Metabolite changes in human A549 lung cells after influenza A virus H1N1 (WSN) infection, negative-ion LC-MS

A549 human lung adenocarcinoma cells were either infected with influenza A virus H1N1 strain WSN or mock-infected, and their metabolites were compared by untargeted reverse-phase LC-MS in negative ion mode. Influenza virus takes over host cell biosynthesis to make viral RNA, proteins and membranes. It also carries a neuraminidase that cleaves sialic acids from host glycans. The study focused on sphingolipid metabolism.

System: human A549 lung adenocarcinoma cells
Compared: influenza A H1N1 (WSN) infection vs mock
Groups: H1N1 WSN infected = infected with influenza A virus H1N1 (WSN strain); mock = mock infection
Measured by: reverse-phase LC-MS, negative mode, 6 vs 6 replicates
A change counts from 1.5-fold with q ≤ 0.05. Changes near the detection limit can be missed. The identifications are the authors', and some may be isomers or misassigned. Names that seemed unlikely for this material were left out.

Of 115 compounds tested, 10 were higher and 14 lower in “H1N1 WSN infected” than in “mock”.

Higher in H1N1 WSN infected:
UDP-xylose: 5.1-fold, 6/6 agree, q=1e-05; Glycerophosphocholine: 4-fold, 6/6 agree, q=8e-06; N-Acetylmannosamine: 3.6-fold, 6/6 agree, q=1e-05; NADH: 3-fold, 6/6 agree, q=0.02; Ribulose 5-phosphate: 2.6-fold, 6/6 agree, q=0.002; Pantothenic acid: 2.4-fold, 6/6 agree, q=0.008; Glycerophosphoethanolamine: 2.1-fold, 6/6 agree, q=2e-05; Lactic acid: 1.8-fold, 6/6 agree, q=0.02; Valine: 1.8-fold, 6/6 agree, q=0.004; UDP-N-acetylglucosamine: 1.6-fold, 6/6 agree, q=0.005.

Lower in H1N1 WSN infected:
Phe-Ser: 8.4-fold, 6/6 agree, q=0.002; Leu-Thr: 5.8-fold, 6/6 agree, q=0.003; Inosine: 5.3-fold, 6/6 agree, q=0.008; Ophthalmic acid: 4.9-fold, 6/6 agree, q=9e-06; LPS 18:1: 3.9-fold, 6/6 agree, q=2e-05; Val-Phe: 3.3-fold, 6/6 agree, q=0.0006; LPA 18:1: 3.2-fold, 6/6 agree, q=9e-05; Val-Lys: 3-fold, 6/6 agree, q=0.0009; Leu-Leu: 2.8-fold, 6/6 agree, q=0.02; Leu-His: 2.5-fold, 6/6 agree, q=0.005; Pro-Asp: 2.2-fold, 6/6 agree, q=1e-05; Linoleic acid: 2.1-fold, 6/6 agree, q=0.04; Val-Ala: 1.9-fold, 6/6 agree, q=0.05; Mannose 6-phosphate: 1.7-fold, 6/6 agree, q=0.01.

Several sugar-nucleotide and amino-sugar metabolites rise with infection, including UDP-xylose, N-acetylmannosamine and UDP-N-acetylglucosamine, as do the phospholipid breakdown products glycerophosphocholine and glycerophosphoethanolamine. Many short dipeptides fall, along with inosine and ophthalmic acid. Infection can also injure or kill cells, so part of these differences may reflect a changed cell state rather than specific viral reprogramming.